## Polar metabolites detected by GC-MS in spot urine from women with pelvic pain, with and without endometriosis

Spot urine was collected from women of reproductive age attending a gynecology clinic for pelvic pain. Some had deep and/or ovarian endometriosis on MRI, and the others had no imaging evidence of gynecological disease. Endometriosis is a chronic inflammatory condition in which endometrium-like tissue grows outside the uterus. Before extraction the urine was treated with urease to remove urea, and the polar compounds were derivatized by methoximation and trimethylsilylation before gas chromatography–mass spectrometry.

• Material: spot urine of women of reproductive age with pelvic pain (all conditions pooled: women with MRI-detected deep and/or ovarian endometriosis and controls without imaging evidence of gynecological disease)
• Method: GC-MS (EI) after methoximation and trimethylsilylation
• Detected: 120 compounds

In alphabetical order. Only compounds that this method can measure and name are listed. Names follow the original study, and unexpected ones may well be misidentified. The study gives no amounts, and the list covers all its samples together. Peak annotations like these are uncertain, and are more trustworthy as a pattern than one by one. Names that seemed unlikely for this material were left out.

1,5-Anhydroglucitol; 1-Methylhydantoin; 2,3-Dihydroxyisobutyric acid; 2-Hydroxyglutaric acid; 2-Isopropylmalic acid; 2-Oxoglutaric acid; 3,4-Dihydroxybutyric acid; 3-Aminoisobutyric acid; 3-Hydroxy-3-methylglutaric acid; 3-Hydroxybutyric acid; 3-Hydroxyphenylacetic acid; 3-Methylglutaric acid; 4-Acetylbutyric acid; 4-Hydroxybenzoic acid; 4-Hydroxyhippuric acid; 4-Hydroxymandelic acid; 4-Hydroxyphenylacetic acid; 4-Hydroxyphenyllactic acid; 4-Methylcatechol; 5'-Methylthioadenosine; 5-Hydroxyindoleacetic acid.
Aconitic acid; Adipic acid; Allantoic acid; Aminomalonic acid; Anthranilic acid; Aspartic acid; beta-Alanine; Catechol; Citraconic acid; Citramalic acid; Citric acid; Creatinine; Cysteine; Deoxypentitol; Dopamine; Erythritol; Erythronic acid; Erythronolactone; Erythrose; Ethanolamine; Ferulic acid.
Fructose; Fucose; Fumaric acid; Galactonic acid; Galactosamine; Glucaric acid; Gluconic acid; Gluconolactone; Glucose; Glucuronic acid; Glutamic acid; Glutamine; Glutaric acid; Glyceric acid; Glycine; Glycolic acid; Guanidoacetic acid; Hippuric acid; Histidine; Homovanillic acid; Hydroquinone.
Hydroxyproline dipeptide; Hypotaurine; Hypoxanthine; Imidazole-4-acetic acid; Indole-3-acetic acid; Indoxyl sulfate; Isocitric acid; Isohexonic acid; Kynurenic acid; Lactic acid; Lanthionine; Leucine; Levoglucosan; Lysine; Lyxose; Malic acid; Mandelic acid; Methylmalonic acid; myo-Inositol; Myristic acid; N-Acetylaspartic acid.
N-Acetylgalactosamine; N-Acetylglucosamine; N-Acetyllysine; N-Acetylmannosamine; N-Acetylneuraminic acid; N-Acetylvaline; Ornithine; Orotic acid; p-Cresol glucuronide; Palmitic acid; Pantothenic acid; Pentonic acid; Phenylalanine; Phosphoethanolamine; Pyroglutamic acid; Quinic acid; Ribonic acid; Ribose; Serine; Stearic acid; Suberic acid.
Taurine; Threitol; Threonic acid; Threonine; Tryptophan; Tyramine; Tyrosine; Uracil; Uric acid; Uridine; Vanillylmandelic acid; Xanthine; Xanthosine; Xanthurenic acid; Xylitol.

The names span the citric acid cycle intermediates (citric, isocitric, aconitic, 2-oxoglutaric, fumaric and malic acids), amino acids and their breakdown products, and sugars and sugar acids. Conjugates and aromatic acids that come mainly from gut microbes are among them, including hippuric acid, indoxyl sulfate, p-cresol glucuronide and several hydroxyphenyl acids. Compounds of dietary origin such as quinic acid, ferulic acid and levoglucosan also appear, so part of the list reflects what participants ate.